# Serum metabolites of heat-stressed versus control dairy goats, positive-mode LC-MS

Dairy goats were exposed to heat stress or kept under normal conditions. Their serum was profiled by untargeted reversed-phase LC-MS in positive ion mode. Heat stress in ruminants reduces feed intake and affects gut microbial, hepatic and energy metabolism.

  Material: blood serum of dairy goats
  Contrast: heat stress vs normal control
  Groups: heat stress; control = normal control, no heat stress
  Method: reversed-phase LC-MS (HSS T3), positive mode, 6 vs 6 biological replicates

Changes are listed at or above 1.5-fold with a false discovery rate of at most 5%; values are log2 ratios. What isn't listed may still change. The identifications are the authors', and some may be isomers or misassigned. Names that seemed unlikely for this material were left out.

Of 65 compounds compared, 5 were higher and 4 lower in “heat stress” than in “control”.

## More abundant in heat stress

| compound | log2 ratio | same direction in |
| --- | --- | --- |
| Phenylacetylglutamine | +1.7 | 6/6 |
| Acetylglycine | +1.6 | 6/6 |
| Phenylacetylglycine | +1.5 | 6/6 |
| LPC 16:1 | +0.7 | 6/6 |
| CAR 16:0 | +0.6 | 6/6 |

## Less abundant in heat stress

| compound | log2 ratio | same direction in |
| --- | --- | --- |
| Taurocholic acid | -2.1 | 5/6 |
| LPC 18:0 | -1.5 | 6/6 |
| Valine | -0.6 | 6/6 |
| Tryptophan | -0.6 | 6/6 |

Phenylacetylglutamine and phenylacetylglycine both rise with heat stress. These are conjugates of phenylacetate, which gut microbes produce from phenylalanine. Taurocholic acid, the dominant conjugated bile acid in ruminants, is lower, as are valine and tryptophan.